## Colonic content lipids in female C57BL/6J mice with acute oral Toxoplasma gondii ME49 infection versus uninfected controls

Female C57BL/6J mice were gavaged either with ME49 Toxoplasma gondii brain cysts or with buffer alone, and colonic contents were collected at day 10, in the acute phase of infection. Oral infection of C57BL/6 mice with this parasite causes intestinal inflammation and illness. Lipids were compared by untargeted reversed-phase LC-MS.

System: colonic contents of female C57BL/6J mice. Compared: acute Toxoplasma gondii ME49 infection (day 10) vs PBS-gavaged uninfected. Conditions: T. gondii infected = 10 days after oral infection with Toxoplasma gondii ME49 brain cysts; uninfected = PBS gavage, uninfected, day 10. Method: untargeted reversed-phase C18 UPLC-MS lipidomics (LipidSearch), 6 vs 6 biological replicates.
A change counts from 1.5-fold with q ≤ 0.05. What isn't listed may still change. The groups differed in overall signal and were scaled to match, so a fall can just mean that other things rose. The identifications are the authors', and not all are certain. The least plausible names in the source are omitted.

Of 101 compounds compared, 16 were higher and 21 lower in “T. gondii infected” than in “uninfected”.

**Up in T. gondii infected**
compound,factor,q
PC 34:3,47-fold,0.0001
PC 16:0_18:2,3.8-fold,3e-06
PI 38:3,3.7-fold,0.0002
PC 40:6,3.6-fold,8e-06
PC 38:6,3.6-fold,0.0001
PE 38:6,2.9-fold,0.0003
PE 18:0_22:6,2.8-fold,0.0003
PC 36:4,2.7-fold,0.0001
PC 18:0_18:2,2.5-fold,0.0001
PI 36:2,2.4-fold,0.001
PC 36:3,2.3-fold,0.0002
PC 38:5,2-fold,0.0004
PC 38:4,1.9-fold,0.0002
PE 16:0_20:4,1.9-fold,0.001
PC 32:0,1.6-fold,0.0004
PE P-16:0_22:6,1.6-fold,0.03

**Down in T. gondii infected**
compound,factor,q
TG 18:2_18:2_18:2,8-fold,0.0002
TG 18:1_18:2_18:2,7.4-fold,0.0002
TG 16:0_18:2_18:3,6.8-fold,0.0002
TG 16:0_18:2_18:2,6.6-fold,0.0002
TG 18:1_18:1_18:2,6.3-fold,0.0002
TG 16:0_18:1_18:2,6.1-fold,0.0002
Cer 42:0;O2,5.8-fold,0.0002
TG 18:0_18:1_18:2,5.4-fold,0.0003
TG 16:0_16:0_18:2,4.8-fold,0.0004
TG 16:0_16:0_18:1,4.8-fold,0.0004
TG 16:0_18:1_18:1,4.7-fold,0.0004
LPC O-18:0,4.1-fold,0.002
Coenzyme Q9,4.1-fold,0.0002
LPG 16:0,3.7-fold,0.001
DG 18:2_18:2,3.2-fold,0.002
DG 18:1_18:2,3-fold,0.004
Cer 18:1;O2/24:0,2.8-fold,0.001
SM 42:1;O2,2.3-fold,0.001
LPC 14:0,2.1-fold,0.02
Cer 40:0;O2,2.1-fold,0.02
LPC 15:0,2-fold,0.03

Linoleate-rich triacylglycerols and diacylglycerols are consistently lower in infected mice. Phosphatidylcholines and several phospholipids with polyunsaturated chains such as 22:6 and 20:4 are higher. Infected mice likely ate less, and food intake was not controlled, so less dietary fat and more host-derived phospholipids from bile, shed cells or inflammatory exudate probably contribute alongside any direct parasite effect.